# Metabolite changes in rabbit abdominal aorta after balloon-injury atherosclerosis versus sham operation (negative-ion LC-MS)

Rabbits either had the abdominal aorta injured with a balloon catheter, a standard way to induce atherosclerotic plaques, or a sham operation with incision only. Aortic segments were extracted with cold methanol and profiled by untargeted reverse-phase LC-MS in negative-ion mode. Plaques accumulate lipoprotein-derived lipids, macrophage foam cells and proliferating smooth muscle cells, so the plaque-bearing wall differs from normal aorta in cell make-up as well as in metabolism.

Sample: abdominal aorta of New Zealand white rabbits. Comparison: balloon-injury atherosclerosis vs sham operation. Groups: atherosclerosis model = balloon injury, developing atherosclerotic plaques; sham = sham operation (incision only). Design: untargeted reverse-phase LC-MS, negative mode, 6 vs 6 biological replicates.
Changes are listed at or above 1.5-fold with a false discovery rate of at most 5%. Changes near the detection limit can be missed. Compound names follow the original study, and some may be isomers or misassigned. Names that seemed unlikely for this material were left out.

Of 104 compounds tested, 21 were higher and 11 lower in “atherosclerosis model” than in “sham”.

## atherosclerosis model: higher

| name | factor |
| --- | --- |
| LPC 18:3 | 7× |
| LPC 16:1 | 6.9× |
| LPC 14:0 | 6.8× |
| LPI 18:2 | 6.8× |
| LPC 17:0 | 5.2× |
| LPI 18:1 | 5× |
| LPC O-16:0 | 4.9× |
| LPS 18:0 | 4.7× |
| LPE 18:0 | 4.6× |
| FA 22:2 | 4.3× |
| LPI 16:0 | 4× |
| LPE O-18:1 | 4× |
| LPC 20:5 | 4× |
| LPC 15:0 | 3.9× |
| LPI 20:3 | 3.8× |
| LPC 18:1 | 3.6× |
| IMP | 3.5× |
| LPC 20:3 | 3× |
| FA 20:1 | 2.2× |
| LPC 22:4 | 1.8× |
| LPE O-16:1 | 1.8× |

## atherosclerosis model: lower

| name | factor |
| --- | --- |
| N-Acetylaspartic acid | 4.2× |
| Lauric acid | 2.6× |
| Methionine sulfoxide | 2.4× |
| 3-Phosphoglyceric acid | 2.2× |
| FA 22:5 | 2.1× |
| Arachidonic acid | 2× |
| FAD | 1.9× |
| Anserine | 1.9× |
| Guanosine | 1.8× |
| 5'-Methylthioadenosine | 1.7× |
| Malic acid | 1.5× |

Lysophospholipids of several head-group classes are higher in the injured aorta, including LPC 18:3 and LPC 16:1 (about 7-fold), LPI 18:2, LPS 18:0 and LPE 18:0; lysophosphatidylcholine is a well-known component of oxidized LDL. N-acetylaspartic acid, free arachidonic acid and 3-phosphoglyceric acid are lower. Because plaque tissue has a different cellular composition from normal vessel wall, these differences partly reflect a shift in tissue make-up rather than changes within the same cells.